Pyridoxine 5'-phosphate

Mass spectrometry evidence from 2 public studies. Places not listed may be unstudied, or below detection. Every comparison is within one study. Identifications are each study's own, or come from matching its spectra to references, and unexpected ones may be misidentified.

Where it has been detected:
  ISE6 cells (Ixodes scapularis) [1 study]
  ISE6 cells (Ixodes scapularis with Anaplasma phagocytophilum) [1 study]
  ISE6 cells (Ixodes scapularis with Borrelia burgdorferi) [1 study]
  ISE6 cells (Ixodes scapularis with Rickettsia buchneri) [1 study]
  embryonic fibroblasts (Mus musculus) [1 study]